Ferulic acid

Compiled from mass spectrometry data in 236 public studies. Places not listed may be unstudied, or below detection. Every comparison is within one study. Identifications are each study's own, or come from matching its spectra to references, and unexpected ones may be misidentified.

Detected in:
  feces (Mus musculus): 34 studies
  feces (Homo sapiens): 28 studies
  cecal contents (Mus musculus): 12 studies
  colon contents (Mus musculus): 7 studies
  rumen fluid (Bos taurus): 6 studies
  urine (Homo sapiens): 5 studies
  cecal contents (Rattus norvegicus): 5 studies
  blood serum (Mus musculus): 4 studies
  cecal contents (Gallus gallus): 3 studies
  feces (Rattus norvegicus): 3 studies
  leaf (Arabidopsis thaliana): 2 studies
  leaf (Arabidopsis thaliana with Pseudomonas syringae): 2 studies
  feces (Bos taurus): 2 studies
  rumen fluid (Capra hircus): 2 studies
  seed (Chenopodium quinoa): 2 studies
  root (Glycine max): 2 studies
  seed (Glycine max): 2 studies
  saliva (Homo sapiens): 2 studies
  shoot (Lotus japonicus): 2 studies
  fruit and vegetable juice (Malus domestica with Brassica oleracea with Rubus fruticosus with Citrus aurantiifolia with Zingiber officinale): 2 studies
  intestinal contents (Mus musculus): 2 studies
  leaf (Nicotiana tabacum): 2 studies
  grain (Oryza sativa): 2 studies
  feces (Sus scrofa): 2 studies
  rhizosphere soil (microbial community with Salix matsudana): 2 studies
  forest soil (microbial community): 2 studies
  leaf (Ageratum conyzoides): 1 study
  leaf (Aldama filifolia): 1 study
  leaf (Amaranthus caudatus): 1 study
  seed (Amaranthus caudatus): 1 study
  leaf (Amaranthus cruentus): 1 study
  seed (Amaranthus cruentus): 1 study
  leaf (Amaranthus hypochondriacus): 1 study
  seed (Amaranthus hypochondriacus): 1 study
  leaf (Anteremanthus hatschbachii): 1 study
  hindgut (Apis mellifera): 1 study
  whole plant (Arabidopsis thaliana): 1 study
  cell suspension culture (Arabidopsis thaliana): 1 study
  leaf (Arnica montana): 1 study
  leaf (Arrhenatherum elatius): 1 study
  leaf (Baccharis albilanosa): 1 study
  leaf (Baccharis glaziovii): 1 study
  leaf (Baccharis organensis): 1 study
  taproot (Beta vulgaris): 1 study
  leaf (Bidens pilosa): 1 study
  leaf (Blanchetia heterotricha): 1 study
  rumen fluid (Bos grunniens): 1 study
  jejunum (Bos grunniens): 1 study
  jejunum (Bos grunniens with Escherichia coli): 1 study
  jejunum (Bos grunniens with Escherichia coli with Pediococcus pentosaceus): 1 study
  rectal contents (Bos taurus): 1 study
  blood serum (Bos taurus): 1 study
  leaf (Bougainvillea spectabilis): 1 study
  cotyledon (Brassica napus with Leptosphaeria maculans): 1 study
  mesophyll cells (Brassica napus): 1 study
  guard cells (Brassica napus): 1 study
  leaf (Bromus erectus): 1 study
  leaf (Camelina sativa): 1 study
  leaf (Camellia sinensis): 1 study
  inflorescence (Cannabis sativa): 1 study
  rectal contents (Capra hircus): 1 study
  feces (Capra hircus): 1 study
  seed (Capsicum annuum): 1 study
  placenta (Capsicum annuum): 1 study
  calyx (Capsicum annuum): 1 study
  fruit stalk (Capsicum annuum): 1 study
  seed (Chenopodium album): 1 study
  seed (Chenopodium formosanum): 1 study
  leaf (Chimonobambusa quadrangularis): 1 study
  fruit pith (Citrus reticulata): 1 study
  pistil (Clematis): 1 study
  leaf (Cucumis sativus): 1 study
  seedling (Cunila menthoides): 1 study
  tuber (Dioscorea polystachya): 1 study
  bulbil (Dioscorea polystachya): 1 study
  feces (Felis catus): 1 study
  leaf (Festuca rubra): 1 study
  root (Fragaria x ananassa): 1 study
  fruit (Fragaria x ananassa): 1 study
  leaf (Galium mollugo): 1 study
  fine root (Galium mollugo): 1 study
  ileal contents (Gallus gallus): 1 study
  intestinal contents (Gallus gallus): 1 study
  feces (Gallus gallus): 1 study
  leaf (Ginkgo biloba): 1 study
  fermented soybean (Glycine max): 1 study
  tempeh (Glycine max with Rhizopus sp.): 1 study
  leaf (Glycine max): 1 study
  stem (Glycine max): 1 study
  leaf (Glycine soja): 1 study
  thrombus (Homo sapiens): 1 study
  blood serum (Homo sapiens): 1 study
  leaf (Hordeum vulgare): 1 study
  leaf (Lathyrus pratensis): 1 study
  shoot (Lavandula angustifolia): 1 study
  aerial parts (Limoniastrum monopetalum): 1 study
  shoot (Lotus burttii): 1 study
  shoot (Lotus corniculatus): 1 study
  leaf (Lotus corniculatus): 1 study
  shoot (Lotus creticus): 1 study
  shoot (Lotus filicaulis): 1 study
  shoot (Lotus tenuis): 1 study
  shoot (Lotus uliginosus): 1 study
  leaf (Lychnophora salicifolia): 1 study
  flower bud (Malus domestica): 1 study
  leaf (Matricaria chamomilla): 1 study
  root (Medicago sativa): 1 study
  leaf (Medicago sativa): 1 study
  seed (Medicago truncatula): 1 study
  leaf (Medicago x varia): 1 study
  root (Monochasma savatieri): 1 study
  blood plasma (Mus musculus): 1 study
  feces (Mus musculus with Limosilactobacillus fermentum): 1 study
  colonic contents (Mus musculus): 1 study
  gut contents (Mus musculus): 1 study
  small intestinal content (Mus musculus): 1 study
  urine (Mus musculus): 1 study
  leaf (Nicotiana benthamiana): 1 study
  seed (Oryza sativa): 1 study
  leaf sheath (Oryza sativa): 1 study
  leaf (Osmanthus fragrans): 1 study
  colonic contents (Ovis aries): 1 study
  feces (Ovis aries): 1 study
  rumen contents (Ovis aries): 1 study
  fruit (Panax ginseng): 1 study
  leaf (Paralychnophora atkinsiae): 1 study
  root (Peucedanum praeruptorum): 1 study
  stem (Peucedanum praeruptorum): 1 study
  leaf (Peucedanum praeruptorum): 1 study
  flower (Peucedanum praeruptorum): 1 study
  fruit (Peucedanum praeruptorum): 1 study
  leaf (Piper sarmentosum): 1 study
  flower (Piper sarmentosum): 1 study
  fruit (Piper sarmentosum): 1 study
  stem (Piper sarmentosum): 1 study
  leaf (Plantago lanceolata): 1 study
  leaf (Plantago media): 1 study
  leaf (Populus deltoides): 1 study
  phloem (Populus deltoides): 1 study
  phloem (Populus tremula): 1 study
  cambium (Populus tremula): 1 study
  expanding xylem (Populus tremula): 1 study
  mature xylem (Populus tremula): 1 study
  fine root (Prunella vulgaris): 1 study
  root (Prunus mume with Prunus persica): 1 study
  root (Prunus mume): 1 study
  leaf (Ranunculus acris): 1 study
  fine root (Ranunculus acris): 1 study
  blood serum (Rattus norvegicus): 1 study
  intestinal contents (Rattus norvegicus): 1 study
  urine (Rattus norvegicus): 1 study
  berry (Ribes nigrum): 1 study
  bark (Salix integra): 1 study
  bark (Salix miyabeana): 1 study
  bark (Salix × jiangsuensis): 1 study
  fruit (Solanum lycopersicum): 1 study
  leaf (Solanum tuberosum with Phytophthora infestans): 1 study
  tuber (Solanum tuberosum): 1 study
  seed (Sorghum bicolor): 1 study
  root (Sorghum bicolor): 1 study
  colon contents (Sus scrofa): 1 study
  feces (Taeniopygia guttata): 1 study
  leaf (Trisetum flavescens): 1 study
  grain flour (Triticum aestivum): 1 study
  ear (Triticum aestivum): 1 study
  leaf (Triticum aestivum): 1 study
  grain (Triticum aestivum): 1 study
  leaf (Vicia cracca): 1 study
  leaf (Vitis vinifera): 1 study
  cane (Vitis vinifera): 1 study
  leaf (Withania somnifera): 1 study
  rhizosphere soil (microbial community with Toona sinensis): 1 study
  rhizosphere soil (microbial community with Vernicia fordii): 1 study
  rhizosphere soil (microbial community with Cornus wilsoniana): 1 study
  grassland soil (microbial community): 1 study
  compost (microbial community): 1 study
  soil (microbial community with Glycine max): 1 study
  rhizosphere soil (microbial community with Solanum lycopersicum): 1 study
  rhizosphere soil (microbial community with Solanum lycopersicum with Ralstonia solanacearum): 1 study
  rhizosphere soil (microbial community with Zea mays): 1 study
  rhizosphere (microbial community with Nicotiana tabacum): 1 study
  fermented soybean (microbial community with Glycine max): 1 study
  hindgut (microbial community with Bombus terrestris): 1 study
  rhizosphere soil (microbial community with Arachis hypogaea): 1 study

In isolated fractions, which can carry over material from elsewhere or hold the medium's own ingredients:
  root exudates (Brassica rapa): 1 study
  duodenum, mucus (Camelus bactrianus): 1 study
  jejunum, mucus (Camelus bactrianus): 1 study
  ileum, mucus (Camelus bactrianus): 1 study
  urine, extracellular vesicles (Homo sapiens): 1 study
  leaf, apoplast (Hordeum vulgare): 1 study
  leaf, apoplast (Hordeum vulgare with Xanthomonas translucens): 1 study
  leaf surface, surface exudates (Lactuca sativa with Escherichia coli): 1 study
  proximal colon, mucus (Mus musculus): 1 study
  mid colon, mucus (Mus musculus): 1 study
  root, root exudates (Musa acuminata): 1 study
  cultured cells, culture medium (Saccharomyces cerevisiae): 1 study
  root exudates (Zostera marina): 1 study

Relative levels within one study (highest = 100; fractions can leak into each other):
  Capsicum annuum: seed 100, calyx 20, fruit stalk 17, placenta 11, down to pericarp 3

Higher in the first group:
  Fusarium graminearum co-culture 24 h vs 0 h — anthers of Triticum aestivum plants at flowering — 20x (n=3)
  Charles River (hyperparasitemia-susceptible) vs Jackson (resistant) vendor mice — blood serum of 7-week-old female C57BL/6 mice — 2.1x (n=6)
  6 months vs baseline (under 16 weeks), vaginally delivered non-allergic infants — feces of human infants at risk of allergy — 3.2x (n=39)
  12 months vs 6 months, vaginally delivered non-allergic infants — feces of human infants at risk of allergy — 5.1x (n=39)
  antibiotic treatment vs none, both PRV-infected (2 dpi) — feces of mice — 1.8x (n=4)
  bacterial colonization vs germ-free, at 9 weeks — feces of gnotobiotic C57BL/6J mice — 4.8x (n=4)
  bacteria plus yeast colonization vs germ-free, at 9 weeks — feces of gnotobiotic C57BL/6J mice — 2x (n=4)
  Yulin Tong Bu formula vs no treatment, both in PCOS model mice — feces of female C57BL/6 mice — 6.4x (n=6)
  not-from-concentrate orange juice vs sugar-sweetened fruity beverage — commercial orange drinks — 4x (n=6, technical repeats)
  P. infestans 96 hpi vs before inoculation, susceptible cultivar Favorita — leaves of potato (Solanum tuberosum) plantlets — 6.9x (n=6)
  drought (15–20% soil water content) vs well-watered, same accessions — leaves of young glasshouse-grown Camelina sativa plants from a diversity panel of accessions — 3.9x (n=34)
  Prunus mume rootstock vs Prunus persica rootstock — root graft interface of Prunus mume 'Longyan' grafted plants — 5x (n=6)
  October (5 °C soil, cold acclimation) vs September (20 °C soil), cv. Blue Moon — roots of field-grown Medicago sativa (alfalfa) on saline-alkali soil — 2.5x (n=4)
  glutinous cultivar GJH1 vs non-glutinous cultivar BTx623 — developing grains of Sorghum bicolor 32 days after flowering — 5x (n=3)
  cultivar Hopi Red Dye vs Golden Giant — mature grains of Amaranthus cruentus — 3.1x (n=3)
  120 d storage at 5 °C vs at harvest — taproots of greenhouse-grown sugarbeet (Beta vulgaris) plants — 2.2x (n=6)
  40 d storage at 12 °C vs at harvest — taproots of greenhouse-grown sugarbeet (Beta vulgaris) plants — 3x (n=6)

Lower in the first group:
  maturation stage (about 175-180 days) vs expansion stage (115 days) — bulbils of field-grown Tiegun yam (Dioscorea polystachya) — 1.6x (n=6)
  70 vs 30 days after pollination — embryos of developing Juglans mandshurica fruit — 5x (n=3)
  90 vs 30 days after pollination — embryos of developing Juglans mandshurica fruit — 34x (n=3)
  royal jelly vs no supplement, both on ethanol diet — feces of male C57BL/6J mice — 3.8x (n=6)
  high-fat diet vs control diet — feces of mice — 170x (n=3)
  PCOS model (high-fat diet + DHEA) vs normal chow + vehicle — feces of female C57BL/6 mice — 17x (n=6)
  antibiotic treatment vs untreated — feces of female C57BL/6J mice — 5.1x (n=8)
  day 5 pre-fermentation vs day 0 steamed beans — black soybeans during Sojae Semen Praeparatum fermentation — 2x (n=3)
  day 20 post-fermentation vs day 0 steamed beans — black soybeans during Sojae Semen Praeparatum fermentation — 2x (n=3)
  virulent Psm ES4326 vs mock infiltration (48 h), local leaves — infiltrated local rosette leaves of 4-5-week-old Arabidopsis thaliana Col-0 plants — 2.7x (n=6)
  high-protein low-oil substitution line vs Suinong14 — roots of Glycine max plants at 85 days — 1.8x (n=6)
  14 vs 7 days after flowering, cv. 9311 — developing grains of Oryza sativa indica cv. 9311 — 3.4x (n=4)
  14 vs 7 days after flowering, cv. Nipponbare — developing grains of Oryza sativa japonica cv. Nipponbare — 4x (n=3)
  14 vs 7 days after flowering, cv. Nongken 58 — developing grains of Oryza sativa japonica cv. Nongken 58 — 2.5x (n=4)
  gradual NaCl stress up to 150 mM vs control — shoots of Lotus uliginosus var. LE G27 plants — 1.9x (n=6)

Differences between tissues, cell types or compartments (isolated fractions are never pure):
  calyx vs pericarp — Capsicum annuum — 7.5x higher (n=3)
  leaf vs fine root — Lotus corniculatus — 7.1x higher (n=22)
  leaf vs fine root — Medicago x varia — 11x higher (n=20)
  leaf vs fine root — Plantago lanceolata — 7.3x higher (n=34)
  leaf vs fine root — Vicia cracca — 6.4x higher (n=30)
  phloem vs leaf, untreated trees — Populus deltoides — 6.3x higher (n=3)
  placenta vs pericarp — Capsicum annuum — 4.1x higher (n=3)
  root vs leaf, vegetative stage — Peucedanum praeruptorum — 5.1x lower (n=3)
  seed vs pericarp — Capsicum annuum — 36x higher (n=3)
  stem vs leaf, vegetative stage — Peucedanum praeruptorum — 2.6x lower (n=3)